Serum metabolites of ochratoxin A-exposed mice given bacterial extracellular vesicles, negative-ion LC-MS

Ochratoxin A is a mycotoxin made by Aspergillus and Penicillium moulds that contaminates food and is toxic to kidney, gut and brain. Male C57BL/6 mice received ochratoxin A by gavage every other day for four weeks, either alone or together with extracellular vesicles isolated by ultracentrifugation from cultures of the gut bacteria Akkermansia muciniphila and Lactobacillus johnsonii. Serum metabolites were compared by untargeted reverse-phase LC-MS in negative ion mode.

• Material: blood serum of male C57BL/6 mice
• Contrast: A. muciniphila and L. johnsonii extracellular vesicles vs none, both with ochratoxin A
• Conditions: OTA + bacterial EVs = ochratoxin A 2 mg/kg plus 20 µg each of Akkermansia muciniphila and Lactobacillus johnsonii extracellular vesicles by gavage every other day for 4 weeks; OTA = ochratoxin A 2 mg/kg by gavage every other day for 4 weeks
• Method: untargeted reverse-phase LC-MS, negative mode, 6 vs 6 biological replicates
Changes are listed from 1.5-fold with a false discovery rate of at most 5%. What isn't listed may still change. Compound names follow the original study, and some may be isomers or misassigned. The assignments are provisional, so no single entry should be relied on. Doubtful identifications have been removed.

Of 33 compounds tested, 1 was higher and 7 lower in “OTA + bacterial EVs” than in “OTA”.

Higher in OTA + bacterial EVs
• Tryptophan [1.7x, 6/6 agree, q=0.03]

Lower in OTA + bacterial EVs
• Succinic acid [7.2x, 6/6 agree, q=0.02]
• Cholic acid [4x, 6/6 agree, q=0.02]
• Gly-Leu [3.3x, 6/6 agree, q=0.03]
• Phenylalanine [2.2x, 6/6 agree, q=0.01]
• Leucine [1.8x, 6/6 agree, q=0.02]
• Citrulline [1.7x, 6/6 agree, q=0.02]
• gamma-Glu-Phe [1.7x, 6/6 agree, q=0.03]

Tryptophan is higher with the vesicles; the decreases include succinic acid, cholic acid, several amino acids (phenylalanine, leucine, citrulline) and dipeptides. Vesicles from both bacterial species were given together, so the effect cannot be assigned to either one.